== PC 37:2 ==

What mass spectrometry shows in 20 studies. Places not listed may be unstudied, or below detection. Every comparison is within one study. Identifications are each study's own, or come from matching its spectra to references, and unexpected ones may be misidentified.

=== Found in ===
* blood plasma (Homo sapiens)	3 studies
* liver (Mus musculus)	3 studies
* blood serum (Homo sapiens)	2 studies
* wing (Bombyx mori)	1 study
* young adult (Caenorhabditis elegans)	1 study
* peripheral blood mononuclear cells (Homo sapiens)	1 study
* blood (Homo sapiens)	1 study
* Huh7 cells (Homo sapiens)	1 study
* esophageal squamous cell carcinoma cells (Homo sapiens)	1 study
* monocyte-derived macrophages (Homo sapiens with Mycobacterium tuberculosis)	1 study
* gastrocnemius muscle (Mus musculus)	1 study
* blood plasma (Mus musculus)	1 study
* heart (Mus musculus)	1 study
* blood serum (Mus musculus)	1 study
* ovary (Mytilus edulis)	1 study
* testis (Mytilus edulis)	1 study

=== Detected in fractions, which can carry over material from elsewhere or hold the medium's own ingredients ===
* retina, photoreceptor outer segments (Danio rerio)	1 study